Metabolites in blood plasma of healthy adult women measured by GC-MS

Blood plasma from healthy adult women, who served as controls in a small study of ulcerative colitis, was profiled by untargeted gas chromatography–mass spectrometry. Metabolites were made volatile by methoximation and trimethylsilylation before analysis. Identities were assigned by matching spectra and retention indices to a reference library or to standards, and only a curated set of confidently identified compounds is reported.

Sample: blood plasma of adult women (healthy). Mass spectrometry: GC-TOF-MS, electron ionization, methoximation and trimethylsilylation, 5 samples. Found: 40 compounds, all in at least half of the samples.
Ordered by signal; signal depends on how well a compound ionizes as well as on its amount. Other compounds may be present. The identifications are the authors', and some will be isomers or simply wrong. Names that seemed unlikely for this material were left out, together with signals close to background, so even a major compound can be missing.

Urea; Lactic acid; Pyroglutamic acid; Glycine; Phosphate; Valine; Alanine; Lysine; Ketoleucine; 3-Hydroxybutyric acid; Serine; Proline; Glycerol 3-phosphate; Leucine; Citric acid; Uric acid; 2-Hydroxybutyric acid; myo-Inositol; Caprylic acid.
Tyrosine; Isoleucine; Ornithine; Phenylalanine; Pyruvic acid; Threonine; Glutamine; Indolelactic acid; Caproic acid; Lauric acid; Glyceric acid; 3-Methyl-2-oxovaleric acid; Methionine; Cysteine; beta-Alanine; 2-Aminobutyric acid; Fumaric acid; Aspartic acid; Hypoxanthine.
S-Methylcysteine; Asparagine.

Urea, lactic acid and a range of amino acids lead the list, with citric acid, 3-hydroxybutyric acid and glycerol 3-phosphate also prominent. Pyroglutamic acid can form from glutamine and glutamate by cyclization during sample preparation and derivatization, so its high rank may partly reflect that. Signals from this method depend on how well each compound derivatizes and ionizes, so ranks between different compounds are only a rough guide.